Title: Plasma metabolites in patients with benign liver lesions compared with healthy donors (negative-ion HILIC)

Blood plasma from patients with benign liver lesions and from healthy donors was profiled by untargeted hydrophilic-interaction LC-MS in negative-ion mode. The samples come from a study seeking plasma markers that tell hepatocellular carcinoma apart from benign liver disease and health. Benign lesions in this setting can come with cirrhosis or impaired bile flow, which changes circulating bile acids.

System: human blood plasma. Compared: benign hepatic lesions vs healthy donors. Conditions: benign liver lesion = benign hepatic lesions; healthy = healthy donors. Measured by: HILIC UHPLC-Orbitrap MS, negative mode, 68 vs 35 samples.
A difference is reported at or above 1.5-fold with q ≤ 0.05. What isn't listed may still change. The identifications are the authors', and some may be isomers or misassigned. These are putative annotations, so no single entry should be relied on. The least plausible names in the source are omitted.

Of 68 compounds compared, 2 were higher and 1 lower in “benign liver lesion” than in “healthy”.

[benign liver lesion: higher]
name	factor	same_direction_in
Taurodeoxycholic acid	2.3x	52/68
Indoxyl sulfate	2x	58/68

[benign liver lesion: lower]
metabolite	factor	same_direction_in
3-Hydroxybutyric acid	1.6x	55/68

The conjugated bile acid taurodeoxycholic acid and the gut-microbial, kidney-cleared indoxyl sulfate are higher in patients, and the ketone body 3-hydroxybutyric acid is lower. Patients and donors were recruited separately, so diet, fasting state and medication may differ between them beyond the liver lesion itself.